Leaf metabolites of low- versus high-DBP-accumulating choysum (Brassica rapa var. parachinensis) varieties in DBP-contaminated soil

Two choysum varieties that differ in how much di-n-butyl phthalate (DBP) they accumulate in their leaves, the low-accumulating Lvbao and the high-accumulating Huaguan, were grown side by side in pots of DBP-spiked soil. The study attributes the lower accumulation of Lvbao partly to leaf-surface bacteria able to degrade DBP. Leaves were harvested after 45 days in the pots and analyzed by untargeted reverse-phase liquid chromatography–mass spectrometry in positive ion mode.

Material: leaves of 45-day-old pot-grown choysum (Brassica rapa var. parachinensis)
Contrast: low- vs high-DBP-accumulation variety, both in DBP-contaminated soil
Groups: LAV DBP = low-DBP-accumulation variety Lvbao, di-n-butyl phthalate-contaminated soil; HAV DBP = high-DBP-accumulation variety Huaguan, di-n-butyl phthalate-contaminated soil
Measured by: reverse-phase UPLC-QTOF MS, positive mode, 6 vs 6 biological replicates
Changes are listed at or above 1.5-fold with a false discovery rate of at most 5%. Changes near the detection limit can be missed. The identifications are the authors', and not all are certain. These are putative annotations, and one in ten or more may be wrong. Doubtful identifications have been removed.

Of 10 compounds tested, 3 were higher and none lower in “LAV DBP” than in “HAV DBP”.

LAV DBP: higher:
Nicotinamide: 2.1×, 6/6 agree; Pyroglutamic acid: 1.9×, 6/6 agree; MG 18:3: 1.8×, 6/6 agree.

Nicotinamide, pyroglutamic acid and an 18:3 monoacylglycerol are roughly two-fold higher in the low-accumulating variety. These leaves are whole-tissue extracts, so they report the leaf as a whole and not the surface exudates specifically.